# Intracellular metabolites in normal, tumor and residual mouse mammary organoids

Primary mammary epithelial cells from mice carrying doxycycline-inducible MYC and Neu (HER2) transgenes were grown as 3D organoids. Adding doxycycline switches the oncogenes on and produces tumor-like organoids. Withdrawing it silences them, and the structures regress to residual cells that model minimal residual disease, the treatment-surviving cells that seed relapse. Normal organoids never received doxycycline, and intracellular central carbon metabolites were measured by targeted GC-MS.

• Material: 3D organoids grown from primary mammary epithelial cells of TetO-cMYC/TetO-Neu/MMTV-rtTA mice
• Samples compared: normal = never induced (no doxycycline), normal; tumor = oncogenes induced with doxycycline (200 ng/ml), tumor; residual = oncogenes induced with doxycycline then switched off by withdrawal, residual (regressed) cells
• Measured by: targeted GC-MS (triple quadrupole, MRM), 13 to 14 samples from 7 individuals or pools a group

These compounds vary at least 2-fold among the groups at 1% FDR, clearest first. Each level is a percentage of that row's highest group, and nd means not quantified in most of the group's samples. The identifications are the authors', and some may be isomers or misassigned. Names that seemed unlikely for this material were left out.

• Glucose [normal = 100, tumor = 9, residual = 20]
• Uracil [normal = 7, tumor = 73, residual = 100]
• myo-Inositol [normal = 100, tumor = 23, residual = 52]
• Succinic acid [normal = 17, tumor = 76, residual = 100]
• Proline [normal = 29, tumor = 100, residual = 57]
• Histidine [normal = 29, tumor = 100, residual = 84]
• Tryptophan [normal = 44, tumor = 100, residual = 67]
• Glutamine [normal = 90, tumor = 39, residual = 100]

Glucose and myo-inositol peak in normal organoids and are much lower in tumor organoids, at 9% and 23% of the normal level. Uracil and succinic acid peak in residual organoids, with tumor organoids next, while proline, histidine and tryptophan peak in tumor. Intracellular pool sizes do not by themselves reveal pathway flux. Values were normalized to total metabolite signal, and the 13–14 replicates per group are repeat samples from only 7 mice each.